**Kidney metabolites in male C57BL/6 mice 21 days after unilateral renal ischemia-reperfusion versus sham surgery (LC-MS, positive mode)**

Unilateral renal ischemia-reperfusion, here a 45-minute clamp of the right renal pedicle, causes acute kidney injury that in mice progresses over weeks to chronic damage and fibrosis. Sham-operated mice served as controls. Injured mice received daily vehicle injections from day 3, and kidney tissue was taken at day 21 for untargeted metabolite profiling.

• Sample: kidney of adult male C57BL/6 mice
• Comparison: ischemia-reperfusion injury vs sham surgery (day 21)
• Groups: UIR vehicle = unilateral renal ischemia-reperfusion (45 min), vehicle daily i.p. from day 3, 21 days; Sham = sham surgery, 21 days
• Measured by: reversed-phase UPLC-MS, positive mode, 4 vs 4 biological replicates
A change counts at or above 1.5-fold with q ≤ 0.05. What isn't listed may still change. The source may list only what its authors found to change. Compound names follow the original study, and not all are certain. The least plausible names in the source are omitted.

Of 45 compounds compared, 1 was higher and 3 lower in “UIR vehicle” than in “Sham”.

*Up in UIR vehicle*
• Creatine — 2.8-fold, 4/4 agree

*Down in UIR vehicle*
• 5-Hydroxylysine — 6-fold, 4/4 agree
• Pyroglutamic acid — 5.5-fold, 4/4 agree
• Inosine — 2.6-fold, 4/4 agree

Creatine is higher in the injured kidneys, while inosine, a purine nucleoside, and 5-hydroxylysine, an amino acid formed mainly in collagen, are lower. Pyroglutamic acid can form from glutamine or glutamate during extraction and analysis, so its level may not purely reflect tissue content. The injured kidney at this stage is fibrotic and inflamed, so shifts in cell composition probably contribute.